Title: Annotated metabolites in young leaves of field-grown yacón (Smallanthus sonchifolius) 15 days after sprouting

Yacón is an Andean member of the sunflower family, grown for its sweet tuberous roots and used medicinally. Here clonal plants raised from rhizome cuttings were grown in a field in southern Germany. The first well-expanded leaf (third pair from the top) was sampled in the late afternoon 15 days after sprouting. Leaves were extracted in aqueous ethanol and analysed by reverse-phase liquid chromatography–mass spectrometry in negative ion mode, restricted to compounds the study could annotate.

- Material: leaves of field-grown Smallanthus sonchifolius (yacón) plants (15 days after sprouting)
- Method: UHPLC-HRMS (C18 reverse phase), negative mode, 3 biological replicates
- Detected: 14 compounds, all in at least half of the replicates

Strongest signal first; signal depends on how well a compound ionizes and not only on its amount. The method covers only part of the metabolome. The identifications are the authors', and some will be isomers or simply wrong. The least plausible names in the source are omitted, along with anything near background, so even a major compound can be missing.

1. 1-Caffeoylquinic acid
2. Dicaffeoylaltraric acid
3. Acetoxyglucuronic acid
4. Altraric acid
5. Trihydroxytrimethoxyflavone
6. Quinic acid
7. Monocaffeoylaltraric acid
8. Trihydroxydimethoxyflavone
9. Dicaffeoylacetoxyglucuronic acid
10. Hyperoside
11. 3,5-Dicaffeoylquinic acid
12. Rutin
13. Tricaffeoylaltraric acid
14. Quercetin O-pentoside

Esters of caffeic acid with quinic acid and with altraric acid lead the list, together with acetoxyglucuronic acid and free altraric acid. Caffeoylaltraric acids are characteristic of yacón leaves. Quercetin glycosides such as hyperoside and rutin rank near the bottom at this early stage, though ranks between different compound classes also reflect how well each ionizes.